Polar metabolites in mature human milk, positive ion mode

Mature breast milk, collected at least two weeks after delivery from healthy mothers, was extracted with cold methanol, acetonitrile and water. Extracts were analysed by hydrophilic interaction chromatography and high-resolution mass spectrometry in positive ion mode. This mode favours basic and zwitterionic compounds such as amino acids, carnitines, choline metabolites and phospholipids.

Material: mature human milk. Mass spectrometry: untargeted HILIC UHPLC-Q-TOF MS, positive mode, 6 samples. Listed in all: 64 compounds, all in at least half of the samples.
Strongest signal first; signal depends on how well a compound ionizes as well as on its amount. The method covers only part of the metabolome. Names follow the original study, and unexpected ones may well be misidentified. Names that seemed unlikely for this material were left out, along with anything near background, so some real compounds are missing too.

1. Carnitine
2. Glycerophosphocholine
3. CAR 2:0
4. Creatinine
5. Glutamic acid
6. Betaine
7. Lactose
8. Creatine
9. Isobutyrylcarnitine
10. Pantothenic acid
11. CAR 3:0
12. Adenosine
13. PC 16:0_18:2
14. Nicotinamide
15. Histidine
16. 5'-Methylthioadenosine
17. LNFP III
18. PC 18:1_18:1
19. CAR 6:0
20. GMP
21. Arginine
22. Glutamine
23. LPC 16:0
24. CAR 4:0
25. Phenylalanine
26. Threonine
27. Urocanic acid
28. UMP
29. UDP-galactose
30. PC 14:0_16:0
31. 1-Methyladenosine
32. Citrulline
33. LPC 18:0
34. SM 34:1;O2
35. NMN
36. Glycerophosphoethanolamine
37. SM 18:1;O2/24:1
38. DG 18:1_18:2
39. LPC 15:0
40. Pro-Leu
41. SM 18:1;O2/18:0
42. N6,N6,N6-Trimethyllysine
43. Methionine
44. PC 18:0_18:1
45. DG 16:0_18:1
46. Nicotinic acid
47. DG 18:0_18:2
48. SM 18:1;O2/18:1
49. PE 16:0_18:2
50. Tyrosine
51. CAR 14:0
52. CAR 8:0
53. Asparagine
54. NAD+
55. myo-Inositol
56. Pyridoxal
57. Cer 18:1;O2/16:0
58. Pro-Pro
59. Tryptophan
60. Pro-Hyp
61. SM 18:1;O2/22:0
62. SM 18:1;O2/24:0
63. CAR 12:0
64. Thiamine monophosphate

Carnitine and glycerophosphocholine give the strongest signals, followed by acetylcarnitine and creatinine, with betaine and creatine also prominent; these are osmolytes or energy-related metabolites found in milk. The fucosylated oligosaccharide lacto-N-fucopentaose III, a human milk oligosaccharide, is detected. Lactose, the main milk sugar, ranks modestly largely because it ionizes poorly in this mode.